# CE 16:0

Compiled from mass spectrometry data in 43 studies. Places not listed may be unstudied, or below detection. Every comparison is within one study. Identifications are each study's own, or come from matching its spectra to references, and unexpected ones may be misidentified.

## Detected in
- blood plasma (Homo sapiens); 10 studies
- blood serum (Homo sapiens); 4 studies
- liver (Mus musculus); 2 studies
- blood plasma (Gadus morhua); 1 study
- Huh7 cells (Homo sapiens); 1 study
- skeletal muscle (Homo sapiens); 1 study
- heart left ventricle (Homo sapiens); 1 study
- colorectal tumor (Homo sapiens); 1 study
- LIM1215 cells (Homo sapiens); 1 study
- N/TERT-1 cells (Homo sapiens); 1 study
- SH-SY5Y cells (Homo sapiens); 1 study
- meningioma (Homo sapiens); 1 study
- HepG2 cells (Homo sapiens); 1 study
- OVCAR-8 cells (Homo sapiens); 1 study
- cerebral cortex (Homo sapiens); 1 study
- EO771 cells (Mus musculus); 1 study
- gastrocnemius muscle (Mus musculus); 1 study
- blood plasma (Mus musculus); 1 study
- spleen B cells (Mus musculus); 1 study
- heart (Mus musculus); 1 study
- milk (Mus musculus); 1 study
- inner ear (Mus musculus); 1 study
- brown adipose tissue (Mus musculus); 1 study
- kidney (Mus musculus); 1 study
- retina (Mus musculus); 1 study
- liver (Rattus norvegicus); 1 study
- liver (Sus scrofa); 1 study
- blubber (Tursiops truncatus); 1 study

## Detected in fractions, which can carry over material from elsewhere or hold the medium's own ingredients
- Huh7 cells, Golgi apparatus (Homo sapiens); 1 study
- BV-2 cells, culture medium (Mus musculus); 1 study

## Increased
- human HepG2 hepatoma cells; palmitate (0.25 mM, 24 h) vs untreated: 17x (n=3)
- kidneys of male C57BL/6J mice; ischemia-reperfusion injury (45 days) vs uninjured, aged mice: 2.1x (n=3)
- kidneys of male C57BL/6J mice; aged (12 months) vs young (8 weeks), both after ischemia-reperfusion injury: 1.8x (n=3)

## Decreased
- kidneys of 8-month-old female C57BL/6J mice; avasimibe vs none, both on a high-fat diet: 1.8x (n=3)
- liver of high-fat-diet-fed Sprague Dawley rats; OPC-163493 4 mg/kg/day (2 weeks) vs vehicle, both on a high-fat diet: 2.4x (n=18)